**Ellagic acid**

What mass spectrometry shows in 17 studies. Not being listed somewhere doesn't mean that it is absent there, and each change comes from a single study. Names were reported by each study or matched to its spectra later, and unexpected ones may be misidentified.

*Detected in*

• fruit and vegetable juice (Malus domestica with Brassica oleracea with Rubus fruticosus with Citrus aurantiifolia with Zingiber officinale); 2 studies
• wine (Vitis vinifera); 2 studies
• leaf (Camellia sinensis); 1 study
• tea infusion (Camellia sinensis); 1 study
• root (Fragaria x ananassa); 1 study
• fruit (Fragaria x ananassa); 1 study
• fruit (Fragaria × ananassa); 1 study
• feces (Homo sapiens); 1 study
• root (Paeonia lactiflora); 1 study
• fruit peel (Punica granatum); 1 study
• petal (Rosa chinensis); 1 study
• cane (Vitis vinifera); 1 study
• berry (Vitis vinifera); 1 study

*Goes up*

• white vs full red stage, FaCMT3 mutant fruit, in fruit of cultivated strawberry (Fragaria x ananassa 'Benihoppe'): 8.4× (n=6)
• 70 vs 30 days after pollination, in exocarp of developing Juglans mandshurica fruit: 4.6× (n=3)
• 90 vs 30 days after pollination, in exocarp of developing Juglans mandshurica fruit: 8.5× (n=3)
• 6 months vs 0 months of storage at 2 °C, cultivar Yanlong, in kernels of Chinese chestnut (Castanea mollissima) nuts stored at 2 °C: quantified only in Yanlong 6 months (n=3)
• 6 months vs 0 months of storage at 2 °C, cultivar Yanshanzaofeng, in kernels of Chinese chestnut (Castanea mollissima) nuts stored at 2 °C: 9.7× (n=3)

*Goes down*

• browning-resistant Yanshanzaofeng vs browning-susceptible Yanlong, after 6 months at 2 °C, in kernels of Chinese chestnut (Castanea mollissima) nuts stored at 2 °C: 4.9× (n=3)
• fourth vs first sampling (60 days later), tea intercropping, in roots of Paeonia lactiflora (white peony) plants: 2.9× (n=3)